CAR 18:3

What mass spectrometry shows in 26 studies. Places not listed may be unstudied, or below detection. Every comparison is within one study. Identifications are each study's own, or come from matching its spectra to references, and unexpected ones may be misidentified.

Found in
- blood plasma (Homo sapiens)	5 studies
- blood serum (Mus musculus)	4 studies
- blood serum (Homo sapiens)	3 studies
- feces (Homo sapiens)	2 studies
- skeletal muscle (Mus musculus)	2 studies
- colon (Homo sapiens)	1 study
- liver (Homo sapiens)	1 study
- skeletal muscle (Homo sapiens)	1 study
- esophageal squamous cell carcinoma cells (Homo sapiens)	1 study
- jejunum (Mus musculus)	1 study
- lens fiber cells (Mus musculus)	1 study
- epididymal white adipose tissue (Mus musculus)	1 study
- visceral white adipose tissue (Mus musculus)	1 study
- eye (Mus musculus)	1 study
- skin (Mus musculus)	1 study
- cecal content (Rattus norvegicus)	1 study
- blood plasma (Rattus norvegicus)	1 study
- midgut (Sesamia inferens)	1 study
- heart (Sus scrofa)	1 study

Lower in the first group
- high-fat diet vs standard diet, wild type [blood serum of adult male C57BL/6J mice]: 3-fold (n=4)
- high-fat diet vs standard diet, NQO1 transgenic [blood serum of adult male C57BL/6J mice]: 2.6-fold (n=5)
- postnatal day 9 vs postnatal day 6 [lenses of wild-type C57BL/6J mice]: 1.5-fold (n=4)
- high-fat diet vs standard diet, wild type [skeletal muscle of adult male C57BL/6J mice]: 7.6-fold (n=5)